Brain metabolites in the stroked versus the opposite hemisphere of aged mice eight weeks after distal middle cerebral artery occlusion

Aged male C57BL/6J mice received a permanent distal middle cerebral artery occlusion. Eight weeks later, tissue surrounding the infarct, taking in parts of cortex, hippocampus and thalamus, was compared with the mirror region of the contralateral hemisphere from the same animals. Itaconate is produced by activated myeloid cells via IRG1 and acts as an anti-inflammatory signal and metabolic inhibitor.

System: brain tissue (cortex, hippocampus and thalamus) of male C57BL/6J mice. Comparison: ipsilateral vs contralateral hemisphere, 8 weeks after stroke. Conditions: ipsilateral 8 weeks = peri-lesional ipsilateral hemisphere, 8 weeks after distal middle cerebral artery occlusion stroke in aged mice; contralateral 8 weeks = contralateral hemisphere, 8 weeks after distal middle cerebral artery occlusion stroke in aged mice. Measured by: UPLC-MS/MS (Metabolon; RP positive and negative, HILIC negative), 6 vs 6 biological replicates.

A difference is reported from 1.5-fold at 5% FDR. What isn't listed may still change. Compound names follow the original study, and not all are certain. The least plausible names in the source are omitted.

Of 638 compounds tested, 8 were higher and none lower in “ipsilateral 8 weeks” than in “contralateral 8 weeks”.

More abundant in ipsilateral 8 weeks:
Itaconic acid: 3.5×, 6/6 agree; Mannose 6-phosphate: 3×, 6/6 agree; Dihydroxyacetone phosphate: 2.9×, 6/6 agree; Galactose 1-phosphate: 2.3×, 6/6 agree; S-Lactoylglutathione: 2.3×, 6/6 agree; Glucose 6-phosphate: 1.9×, 6/6 agree; Cerebronic acid (tentative): 1.5×, 6/6 agree; epsilon-(gamma-Glutamyl)lysine: 1.5×, 6/6 agree.

Itaconate stays elevated on the stroked side at this late stage, together with several sugar phosphates, including dihydroxyacetone phosphate, glucose 6-phosphate and mannose 6-phosphate, and S-lactoylglutathione. Together these point to a lasting change in glycolytic metabolism in the recovering tissue.